PC 42:11

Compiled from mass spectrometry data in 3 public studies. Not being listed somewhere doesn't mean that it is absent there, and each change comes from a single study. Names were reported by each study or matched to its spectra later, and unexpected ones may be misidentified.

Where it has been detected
- copepodite (Calanus helgolandicus with Calanus finmarchicus) | 1 study
- ovary (Mytilus edulis) | 1 study
- testis (Mytilus edulis) | 1 study

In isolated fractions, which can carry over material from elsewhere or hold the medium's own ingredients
- liver, microsomes (Gadus morhua) | 1 study

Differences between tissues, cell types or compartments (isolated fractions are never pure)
- Mytilus edulis | ovary vs testis | 2.1-fold higher (n=43)